## Positive-mode metabolites in Kandelia obovata leaves, Fujian population at 8 °C

Kandelia obovata is a mangrove of the southeast Chinese coast. Seedlings from a southern population (Quanzhou, Fujian) were grown in a common garden and then placed in an incubator cold-wave programme. This list shows the second mature leaf at the first stage (8 °C), measured by untargeted LC-MS in positive ion mode.

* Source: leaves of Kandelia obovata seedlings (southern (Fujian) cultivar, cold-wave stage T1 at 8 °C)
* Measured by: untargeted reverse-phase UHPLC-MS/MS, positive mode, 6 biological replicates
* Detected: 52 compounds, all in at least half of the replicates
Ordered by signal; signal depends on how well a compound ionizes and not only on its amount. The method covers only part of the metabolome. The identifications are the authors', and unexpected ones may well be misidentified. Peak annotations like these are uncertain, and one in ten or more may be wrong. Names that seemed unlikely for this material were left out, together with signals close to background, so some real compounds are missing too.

* Rutin
* Sucrose
* Tyrosine
* Quebrachitol
* Isoquercitrin
* Pyroglutamic acid
* Phytosphingosine
* Pyridoxine
* 12-OPDA
* Naringenin
* LPC 18:2
* Procyanidin
* Pro-Leu
* 1-O-Sinapoylglucose
* Epicatechin
* Procyanidin B2
* Glutamic acid
* Trigonelline
* Vanillic acid
* Procyanidin B3
* Phenylalanine
* Valine
* LPE 18:2
* Pantothenic acid
* GABA
* 9,12,13-TriHOME
* NAD+
* Abscisic acid
* Procyanidin A2
* Nicotinic acid
* LPE 16:0
* Tyr-Val
* Taxifolin
* Tyr-Glu
* Thr-Leu
* Riboflavin
* 3,3',4',5,7-Pentahydroxyflavan(4->8)-3,4',5,7-tetrahydroxyflavan
* Aspartic acid
* S-Adenosylhomocysteine
* 3-O-p-Coumaroylquinic acid
* Ascorbic acid
* LPC 18:1
* Caffeic acid
* LPE 18:3
* Cytidine
* Val-Ile
* Methionine sulfoxide
* Ala-Ile
* Hypoxanthine
* Arginine
* Ser-Leu
* Serine

Rutin and sucrose lead, followed by tyrosine, the methylated cyclitol quebrachitol and isoquercitrin. Condensed-tannin units are well represented, including epicatechin and several procyanidins, as is common in mangrove leaves. The jasmonate precursor 12-OPDA is also detected.